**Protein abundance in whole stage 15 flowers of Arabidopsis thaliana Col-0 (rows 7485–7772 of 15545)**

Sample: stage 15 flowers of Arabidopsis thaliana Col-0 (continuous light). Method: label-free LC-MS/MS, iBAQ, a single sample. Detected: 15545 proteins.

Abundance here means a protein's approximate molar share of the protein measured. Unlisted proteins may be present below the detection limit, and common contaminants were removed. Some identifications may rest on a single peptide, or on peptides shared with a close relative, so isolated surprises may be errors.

| rank | gene name | name | share (ppm) |
| --- | --- | --- | --- |
| 7485 | At3g08947 | ARM repeat superfamily protein | 7.8 |
| 7486 | CPK28 | Calcium-dependent protein kinase 28 | 7.8 |
| 7487 | SSL13 | Protein STRICTOSIDINE SYNTHASE-LIKE 13 | 7.8 |
| 7488 | PXC1 | Leucine-rich repeat receptor-like protein kinase PXC1 | 7.8 |
| 7489 | TET15 | Tetraspanin-15 | 7.8 |
| 7490 | LACS3 | Long chain acyl-CoA synthetase 3 | 7.8 |
| 7491 | At2g13440 | Glucose-inhibited division family A protein | 7.8 |
| 7492 | AT5G43400 |  | 7.8 |
| 7493 | At3g23760 | (thale cress) hypothetical protein | 7.7 |
| 7494 | CCR4-4 | Carbon catabolite repressor protein 4 homolog 4 | 7.7 |
| 7495 | AT5G46840 |  | 7.7 |
| 7496 | AHL21 | AT-hook motif nuclear-localized protein 21 | 7.7 |
| 7497 | At2g29300 | Tropinone reductase homolog At2g29300 | 7.7 |
| 7498 | At4g26370 | Antitermination NusB domain-containing protein | 7.7 |
| 7499 | LCR24 | Defensin-like protein 163 | 7.7 |
| 7500 | At5g61910 | DCD (Development and Cell Death) domain protein | 7.7 |
| 7501 | SWEET17 | Bidirectional sugar transporter SWEET17 | 7.7 |
| 7502 | At3g47630 | Phosphatidate cytidylyltransferase, mitochondrial | 7.7 |
| 7503 | At3g55600 | At3g55600 | 7.7 |
| 7504 | AAE16 | Probable acyl-activating enzyme 16, chloroplastic | 7.7 |
| 7505 | AT4G38500 |  | 7.7 |
| 7506 | SAP1 | Zinc finger A20 and AN1 domain-containing stress-associated protein 1 | 7.7 |
| 7507 | AT5G63040 |  | 7.7 |
| 7508 | At1g05205 | Hexokinase-1 protein | 7.7 |
| 7509 | CSTF64 | Cleavage stimulating factor 64 | 7.7 |
| 7510 | At4g01560 | MEE49 | 7.7 |
| 7511 | SRF4 | Protein STRUBBELIG-RECEPTOR FAMILY 4 | 7.7 |
| 7512 | At1g62850 | Class I peptide chain release factor | 7.7 |
| 7513 | At5g60030 | Uncharacterized protein | 7.7 |
| 7514 | PARP1 | Poly [ADP-ribose] polymerase 1 | 7.7 |
| 7515 | At1g01920 | SET domain-containing protein | 7.7 |
| 7516 | LSH6 | Protein LIGHT-DEPENDENT SHORT HYPOCOTYLS 6 | 7.7 |
| 7517 | emb1974 |  | 7.7 |
| 7518 | At3g51470 | Probable protein phosphatase 2C 47 | 7.7 |
| 7519 | At1g68820 | RING-type domain-containing protein | 7.7 |
| 7520 | At1g44920 | T12C22.21 protein | 7.7 |
| 7521 | GNAT5 | GCN5-related N-acetyltransferase 5, chloroplastic | 7.7 |
| 7522 | At4g01210 | Uncharacterized protein AT4g01210 | 7.7 |
| 7523 | At2g25620 | Probable protein phosphatase 2C 22 | 7.7 |
| 7524 | PHIP1 | Phragmoplastin interacting protein 1 | 7.6 |
| 7525 | At5g16150 | Plastidic glucose transporter 4 | 7.6 |
| 7526 | VAMP725 | Vesicle-associated membrane protein 725 | 7.6 |
| 7527 | COBL11 | COBRA-like protein 11 | 7.6 |
| 7528 | HMGB10 | High mobility group B protein 10 | 7.6 |
| 7529 | EMB2756 |  | 7.6 |
| 7530 | DPB | Transcription factor-like protein DPB | 7.6 |
| 7531 | CYP71B34 | Cytochrome P450 71B34 | 7.6 |
| 7532 | ECI1 | Enoyl-CoA delta isomerase 1, peroxisomal | 7.6 |
| 7533 | At1g05910 | ATPase family AAA domain-containing protein At1g05910 | 7.6 |
| 7534 | CBSDUF7 | DUF21 domain-containing protein At1g47330 | 7.6 |
| 7535 | BIG1 | Brefeldin A-inhibited guanine nucleotide-exchange protein 1 | 7.6 |
| 7536 | SWEET4 | Bidirectional sugar transporter SWEET4 | 7.6 |
| 7537 | At3g49540 | (thale cress) hypothetical protein | 7.6 |
| 7538 | BSL3 | Serine/threonine-protein phosphatase BSL3 | 7.6 |
| 7539 | MTPC4 | Metal tolerance protein C4 | 7.6 |
| 7540 | At3g16150 | Probable isoaspartyl peptidase/L-asparaginase 2 | 7.6 |
| 7541 | AAP4 | Amino acid permease 4 | 7.6 |
| 7542 | ORP3A | Oxysterol-binding protein-related protein 3A | 7.6 |
| 7543 | TRZ3 | tRNase Z TRZ3, mitochondrial | 7.6 |
| 7544 | VTE7 | Alpha/beta hydrolase domain-containing protein VTE7 | 7.6 |
| 7545 | CDS2 | Phosphatidate cytidylyltransferase 2 | 7.6 |
| 7546 | At1g53050 | F8L10.9 protein | 7.6 |
| 7547 | VQ22 | VQ motif-containing protein 22 | 7.6 |
| 7548 | At4g12770 | Auxilin-related protein 2 | 7.6 |
| 7549 | EFL2 | Protein ELF4-LIKE 2 | 7.6 |
| 7550 | At4g33590 | Transmembrane protein | 7.6 |
| 7551 | DIR15 | Dirigent protein 15 | 7.6 |
| 7552 | At1g60730 | Probable aldo-keto reductase 5 | 7.6 |
| 7553 | SDE3 | Probable RNA helicase SDE3 | 7.6 |
| 7554 | IRK | Probable LRR receptor-like serine/threonine-protein kinase IRK | 7.6 |
| 7555 | APUM6 | Pumilio homolog 6, chloroplastic | 7.6 |
| 7556 | At1g64840 | F-box/kelch-repeat protein At1g64840 | 7.6 |
| 7557 | At4g27620 | Intracellular protein transporter | 7.6 |
| 7558 | At4g20840 | Berberine bridge enzyme-like 21 | 7.6 |
| 7559 | PLA2-BETA | Phospholipase A2-beta | 7.5 |
| 7560 | HDA9 | Histone deacetylase 9 | 7.5 |
| 7561 | At4g36190 | At4g36190 | 7.5 |
| 7562 | VLN1 | Villin-1 | 7.5 |
| 7563 | At1g48970 | Translation initiation factor eIF2B subunit delta | 7.5 |
| 7564 | NAT2 | Nucleobase-ascorbate transporter 2 | 7.5 |
| 7565 | NRPC1 | DNA-directed RNA polymerase III subunit 1 | 7.5 |
| 7566 | At5g52070 | Agenet domain-containing protein | 7.5 |
| 7567 | FHY1 | Flavin mononucleotide hydrolase 1, chloroplatic | 7.5 |
| 7568 | RBL3 | RHOMBOID-like protein 3 | 7.5 |
| 7569 | LAC3 | Laccase-3 | 7.5 |
| 7570 | At5g49110 | Fanconi anemia group I-like protein | 7.5 |
| 7571 | MRL1 | Pentatricopeptide repeat-containing protein MRL1, chloroplastic | 7.5 |
| 7572 | TBL41 | Protein trichome birefringence-like 41 | 7.5 |
| 7573 | At3g03560 | Uncharacterized protein | 7.5 |
| 7574 | XI-J | Myosin-16 | 7.5 |
| 7575 | IP5P14 | Type II inositol polyphosphate 5-phosphatase 14 | 7.5 |
| 7576 | IDD5 | Protein indeterminate-domain 5, chloroplastic | 7.5 |
| 7577 | HDA14 | Histone deacetylase 14, chloroplastic | 7.5 |
| 7578 | CYP84A1 | Cytochrome P450 84A1 | 7.5 |
| 7579 | KIP | Protein KINKY POLLEN | 7.5 |
| 7580 | ARI8 | Probable E3 ubiquitin-protein ligase ARI8 | 7.5 |
| 7581 | ABCB4 | ABC transporter B family member 4 | 7.5 |
| 7582 | At3g06270 | Probable protein phosphatase 2C 35 | 7.5 |
| 7583 | KCS8 | 3-ketoacyl-CoA synthase 8 | 7.5 |
| 7584 | S-RBP11 | Small RNA-binding protein 11, chloroplastic | 7.5 |
| 7585 | At2g37370 | Centrosomal protein of 135 kDa-like protein | 7.5 |
| 7586 | At3g01230 | Splicing regulatory glutamine/lysine-rich-like protein | 7.5 |
| 7587 | APC6 | Anaphase-promoting complex subunit 6 | 7.5 |
| 7588 | ARPC2A | Actin-related protein 2/3 complex subunit 2A | 7.5 |
| 7589 | HEMA2 | Glutamyl-tRNA reductase 2, chloroplastic | 7.5 |
| 7590 | At3g24080 | KRR1 family protein | 7.5 |
| 7591 | At1g09520 | (thale cress) hypothetical protein | 7.5 |
| 7592 | SHH2 | Protein SAWADEE HOMEODOMAIN HOMOLOG 2 | 7.4 |
| 7593 | At1g15540 | 2-oxoglutarate-dependent dioxygenase-like protein | 7.4 |
| 7594 | At2g39670 | Radical SAM superfamily protein | 7.4 |
| 7595 | At1g47340 | F-box protein At1g47340 | 7.4 |
| 7596 | MES3 | Methylesterase 3 | 7.4 |
| 7597 | EB1C | Microtubule-associated protein RP/EB family member 1C | 7.4 |
| 7598 | CHIB1 | Acidic endochitinase | 7.4 |
| 7599 | At5g56380 | FBD-associated F-box protein At5g56380 | 7.4 |
| 7600 | VPS35B | Vacuolar protein sorting-associated protein 35B | 7.4 |
| 7601 | MAP70.4 | Microtubule-associated protein 70-4 | 7.4 |
| 7602 | KIN4C | Kinesin-like protein KIN-4C | 7.4 |
| 7603 | HRD1A | ERAD-associated E3 ubiquitin-protein ligase HRD1A | 7.4 |
| 7604 | At5g01710 | Methyltransferase | 7.4 |
| 7605 | B'ETA | Serine/threonine protein phosphatase 2A 59 kDa regulatory subunit B' eta isoform | 7.4 |
| 7606 | UGT85A2 | UDP-glycosyltransferase 85A2 | 7.4 |
| 7607 | At3g24065 | Plant self-incompatibility protein S1 family | 7.4 |
| 7608 | SYP52 | Syntaxin-52 | 7.4 |
| 7609 | FKBP17-1 | Peptidyl-prolyl cis-trans isomerase FKBP17-1, chloroplastic | 7.4 |
| 7610 | GRXC14 | Glutaredoxin-C14 | 7.4 |
| 7611 | PGPP1 | Phosphatidylglycerophosphate phosphatase 1, chloroplastic/mitochondrial | 7.4 |
| 7612 | At5g03900 | Uncharacterized protein At5g03900, chloroplastic | 7.4 |
| 7613 | At1g56290 | CwfJ-like family protein | 7.4 |
| 7614 | CID8 | Polyadenylate-binding protein-interacting protein 8 | 7.4 |
| 7615 | At5g13260 | Coiled-coil domain-containing protein SCD2 | 7.4 |
| 7616 | PRP40C | Pre-mRNA-processing protein 40C | 7.4 |
| 7617 | At5g21050 | Hyccin | 7.4 |
| 7618 | SPI | Protein SPIRRIG | 7.4 |
| 7619 | At3g62400 | Cytochrome c oxidase subunit 5C-2 | 7.4 |
| 7620 | NHL2 | NDR1/HIN1-like protein 2 | 7.4 |
| 7621 | At1g02890 | AAA+ ATPase domain-containing protein | 7.4 |
| 7622 | ARASP | Membrane metalloprotease ARASP, chloroplastic | 7.4 |
| 7623 | REF6 | Lysine-specific demethylase REF6 | 7.4 |
| 7624 | SBT4.6 | Subtilisin-like protease SBT4.6 | 7.4 |
| 7625 | AAC3 | ADP,ATP carrier protein 3, mitochondrial | 7.4 |
| 7626 | SPD1 | Protein SEEDLING PLASTID DEVELOPMENT 1 | 7.4 |
| 7627 | AT3G49800 |  | 7.4 |
| 7628 | At1g03440 | Leucine-rich repeat (LRR) family protein | 7.4 |
| 7629 | At3g23540 | Serine aminopeptidase S33 domain-containing protein | 7.4 |
| 7630 | PCFS4 | Polyadenylation and cleavage factor homolog 4 | 7.4 |
| 7631 | GK-2 | Guanylate kinase 2 | 7.3 |
| 7632 | At3g19810 | Large ribosomal RNA subunit accumulation protein YCED homolog 1, chloroplastic | 7.3 |
| 7633 | CML21 | Probable calcium-binding protein CML21 | 7.3 |
| 7634 | At4g39420 | Spatacsin carboxy-terminus protein | 7.3 |
| 7635 | DES1 | Bifunctional cystathionine gamma-lyase/cysteine synthase | 7.3 |
| 7636 | At1g22630 | Uncharacterized protein | 7.3 |
| 7637 | At3g51620 | Uncharacterized protein At3g51620 | 7.3 |
| 7638 | TTL3 | Inactive TPR repeat-containing thioredoxin TTL3 | 7.3 |
| 7639 | IP5P3 | Type IV inositol polyphosphate 5-phosphatase 3 | 7.3 |
| 7640 | NRPC2 | DNA-directed RNA polymerase III subunit 2 | 7.3 |
| 7641 | At5g65910 | BSD domain-containing protein | 7.3 |
| 7642 | At5g50150 | AT5G50150 protein | 7.3 |
| 7643 | HEMA1 | Glutamyl-tRNA reductase 1, chloroplastic | 7.3 |
| 7644 | TIM14-2 | Mitochondrial import inner membrane translocase subunit TIM14-2 | 7.3 |
| 7645 | ASK8 | Shaggy-related protein kinase theta | 7.3 |
| 7646 | At4g38420 | AT4G38420 protein | 7.3 |
| 7647 | FDM5 | Factor of DNA methylation 5 | 7.3 |
| 7648 | At5g27710 | Uncharacterized protein | 7.3 |
| 7649 | At5g50030 | (thale cress) hypothetical protein | 7.3 |
| 7650 | At3g48470 | Uncharacterized protein | 7.3 |
| 7651 | RUS1 | Protein root UVB sensitive 1, chloroplastic | 7.3 |
| 7652 | CAMTA6 | Calmodulin-binding transcription activator 6 | 7.3 |
| 7653 | WIP3 | WPP domain-interacting protein 3 | 7.3 |
| 7654 | SULTR1;2 | Sulfate transporter 1.2 | 7.3 |
| 7655 | At3g11530 | Vacuolar protein sorting 55 (VPS55) family protein | 7.3 |
| 7656 | FIPS5 | FIP1[V]-like protein | 7.3 |
| 7657 | KLCR3 | Protein KINESIN LIGHT CHAIN-RELATED 3 | 7.3 |
| 7658 | ABCG1 | ABC transporter G family member 1 | 7.3 |
| 7659 | CSLD4 | Cellulose synthase-like protein D4 | 7.3 |
| 7660 | HPGT2 | Hydroxyproline O-galactosyltransferase HPGT2 | 7.3 |
| 7661 | At4g08940 | At4g08940 | 7.2 |
| 7662 | At1g50620 | PHD-type domain-containing protein | 7.2 |
| 7663 | RBCX2 | Chaperonin-like RbcX protein 2, chloroplastic | 7.2 |
| 7664 | SBE3 | 1,4-alpha-glucan-branching enzyme 3, chloroplastic/amyloplastic | 7.2 |
| 7665 | IP5P13 | Type I inositol polyphosphate 5-phosphatase 13 | 7.2 |
| 7666 | At4g01883 | Coenzyme Q-binding protein COQ10 START domain-containing protein | 7.2 |
| 7667 | CKL5 | Casein kinase 1-like protein 5 | 7.2 |
| 7668 | CaMKMT | Calmodulin-lysine N-methyltransferase | 7.2 |
| 7669 | SDH3-1 |  | 7.2 |
| 7670 | RH57 | DEAD-box ATP-dependent RNA helicase 57 | 7.2 |
| 7671 | CNX2 | GTP 3',8-cyclase, mitochondrial | 7.2 |
| 7672 | AT5G43310 |  | 7.2 |
| 7673 | At2g48020 | Sugar transporter ERD6-like 7 | 7.2 |
| 7674 | At5g57270 | Core-2/I-branching beta-1,6-N-acetylglucosaminyltransferase family protein | 7.2 |
| 7675 | At3g12000 | non-specific serine/threonine protein kinase | 7.2 |
| 7676 | At3g17340 | ARM repeat superfamily protein | 7.2 |
| 7677 | At5g60680 | Senescence regulator | 7.2 |
| 7678 | PHOX3 | Protein PHOX3 | 7.2 |
| 7679 | At2g43235 | Phosphoribosylformylglycinamidine synthase | 7.2 |
| 7680 | TMKL1 | Putative kinase-like protein TMKL1 | 7.2 |
| 7681 | CM3 | Chorismate mutase 3, chloroplastic | 7.2 |
| 7682 | GUX3 | Putative UDP-glucuronate:xylan alpha-glucuronosyltransferase 3 | 7.2 |
| 7683 | XPB2 | General transcription and DNA repair factor IIH helicase/translocase subunit XPB2 | 7.2 |
| 7684 | STR8 | Rhodanese-like domain-containing protein 8, chloroplastic | 7.2 |
| 7685 | CM1 | Chorismate mutase 1, chloroplastic | 7.2 |
| 7686 | SPH19 | S-protein homolog 19 | 7.2 |
| 7687 | At4g08690 | (thale cress) hypothetical protein | 7.2 |
| 7688 | At4g16765 | 2-oxoglutarate (2OG) and Fe(II)-dependent oxygenase superfamily protein | 7.2 |
| 7689 | PABN3 | Polyadenylate-binding protein 3 | 7.2 |
| 7690 | At4g17270 | Putative MO25-like protein At4g17270 | 7.2 |
| 7691 | VPS28-1 | Vacuolar protein sorting-associated protein 28 homolog 1 | 7.2 |
| 7692 | At4g37310 | Cytochrome P450 like protein | 7.2 |
| 7693 | EER5 | Enhanced ethylene response protein 5 | 7.2 |
| 7694 | SNL5 | Paired amphipathic helix protein Sin3-like 5 | 7.2 |
| 7695 | ALKBH1C | DNA N(6)-methyladenine demethylase ALKBH1C | 7.2 |
| 7696 | CHUP1 | Protein CHUP1, chloroplastic | 7.2 |
| 7697 | At1g17820 | At1g17820 | 7.1 |
| 7698 | At5g13970 | U5 small nuclear ribonucleoprotein TSSC4 | 7.1 |
| 7699 | PRA1H | PRA1 family protein H | 7.1 |
| 7700 | At3g25640 | Protein MIZU-KUSSEI 1 | 7.1 |
| 7701 | At2g37160 | Uncharacterized protein At2g37160 | 7.1 |
| 7702 | At3g01930 | Major facilitator superfamily protein | 7.1 |
| 7703 | At5g60840 | Uncharacterized protein | 7.1 |
| 7704 | At2g43720 | FAM136A-like protein (DUF842) | 7.1 |
| 7705 | RUG3 | RCC1 domain-containing protein RUG3, mitochondrial | 7.1 |
| 7706 | PRT6 | E3 ubiquitin-protein ligase PRT6 | 7.1 |
| 7707 | AT3G57220 |  | 7.1 |
| 7708 | PBL21 | Probable serine/threonine-protein kinase PBL21 | 7.1 |
| 7709 | TBL35 | Protein trichome birefringence-like 35 | 7.1 |
| 7710 | BET11 | Bet1-like SNARE 1-1 | 7.1 |
| 7711 | KIC | Calcium-binding protein KIC | 7.1 |
| 7712 | TIM22-4 | Mitochondrial import inner membrane translocase subunit TIM22-4 | 7.1 |
| 7713 | AT3G60540 |  | 7.1 |
| 7714 | At1g11200 | Organic solute transporter ostalpha protein (DUF300) | 7.1 |
| 7715 | PEX6 | Peroxisomal ATPase PEX6 | 7.1 |
| 7716 | SWC4 | SWR1-complex protein 4 | 7.1 |
| 7717 | NPG1 | Protein NPG1 | 7.1 |
| 7718 | NHX1 | Sodium/hydrogen exchanger 1 | 7.1 |
| 7719 | At2g15900 | Sorting nexin-13 | 7.1 |
| 7720 | At3g25840 | Protein kinase like protein | 7.1 |
| 7721 | At2g30710 | Expressed protein | 7.1 |
| 7722 | At2g15730 | Uncharacterized protein At2g15730 | 7.1 |
| 7723 | PRP40B | Pre-mRNA-processing protein 40B | 7.1 |
| 7724 | At5g25590 | Uncharacterized protein | 7.1 |
| 7725 | At2g16250 | Probable LRR receptor-like serine/threonine-protein kinase At2g16250 | 7.1 |
| 7726 | AT1G78880 |  | 7.1 |
| 7727 | At3g18230 | Uncharacterized protein At3g18230 | 7.1 |
| 7728 | DPB3-1 | DNA polymerase II subunit B3-1 | 7.1 |
| 7729 | ndhI | NAD(P)H-quinone oxidoreductase subunit I, chloroplastic | 7.1 |
| 7730 | At4g38760 | Uncharacterized protein AT4g38760 | 7.1 |
| 7731 | At3g53100 | GDSL esterase/lipase At3g53100 | 7.1 |
| 7732 | At3g13700 | RNA-binding (RRM/RBD/RNP motifs) family protein | 7.1 |
| 7733 | MED27 | Mediator of RNA polymerase II transcription subunit 27 | 7.1 |
| 7734 | At3g58470 | Protein-lysine N-methyltransferase At3g58470 | 7 |
| 7735 | TOM9-2 | Mitochondrial import receptor subunit TOM9-2 | 7 |
| 7736 | XLG3 | Extra-large guanine nucleotide-binding protein 3 | 7 |
| 7737 | CTPA1 | Carboxyl-terminal-processing peptidase 1, chloroplastic | 7 |
| 7738 | WIT2 | WPP domain-interacting tail-anchored protein 2 | 7 |
| 7739 | BBX18 | B-box zinc finger protein 18 | 7 |
| 7740 | NOF1 | Protein NUCLEOLAR FACTOR 1 | 7 |
| 7741 | DCL | Protein DCL homolog, chloroplastic | 7 |
| 7742 | AT1G51805 |  | 7 |
| 7743 | DDA1 | DET1- and DDB1-associated protein 1 | 7 |
| 7744 | LPCAT2 | Lysophospholipid acyltransferase 2 | 7 |
| 7745 | At5g27820 | (thale cress) hypothetical protein | 7 |
| 7746 | At2g47630 | Serine aminopeptidase S33 domain-containing protein | 7 |
| 7747 | NOA1 | NO-associated protein 1, chloroplastic/mitochondrial | 7 |
| 7748 | At4g19610 | Nucleotide/nucleic acid binding protein | 7 |
| 7749 | COX15 | Heme A synthase COX15 | 7 |
| 7750 | HSR4 | Protein HYPER-SENSITIVITY-RELATED 4 | 7 |
| 7751 | At2g32840 | Proline-rich family protein | 7 |
| 7752 | CHR4 | Protein CHROMATIN REMODELING 4 | 7 |
| 7753 | At1g68730 | DNL-type domain-containing protein | 7 |
| 7754 | AHA4 | ATPase 4, plasma membrane-type | 7 |
| 7755 | CRR41 | Protein CHLORORESPIRATORY REDUCTION 41, chloroplastic | 7 |
| 7756 | PHT4;4 | Ascorbate transporter, chloroplastic | 7 |
| 7757 | FTCD-L | Formiminotransferase cyclodeaminase-like protein | 7 |
| 7758 | At2g46100 | (thale cress) hypothetical protein | 7 |
| 7759 | At1g64385 | At1g64385 | 7 |
| 7760 | At1g14990 | (thale cress) hypothetical protein | 7 |
| 7761 | PHR1 | Protein PHOSPHATE STARVATION RESPONSE 1 | 7 |
| 7762 | WOX13 | WUSCHEL-related homeobox 13 | 7 |
| 7763 | PUMP2 | Mitochondrial uncoupling protein 2 | 7 |
| 7764 | At5g08500 | Transmembrane CLPTM1 family protein | 7 |
| 7765 | ARI5 | Probable E3 ubiquitin-protein ligase ARI5 | 7 |
| 7766 | PHO1-H5 | Phosphate transporter PHO1 homolog 5 | 7 |
| 7767 | RBP47C' | Polyadenylate-binding protein RBP47C' | 7 |
| 7768 | At1g26750 | Small ribosomal subunit protein mS23 | 7 |
| 7769 | At5g23590 | (thale cress) hypothetical protein | 7 |
| 7770 | At3g53220 | Thioredoxin-like 3-3 | 7 |
| 7771 | At3g62180 | Plant invertase/pectin methylesterase inhibitor superfamily protein | 7 |
| 7772 | PDCB5 | PLASMODESMATA CALLOSE-BINDING PROTEIN 5 | 7 |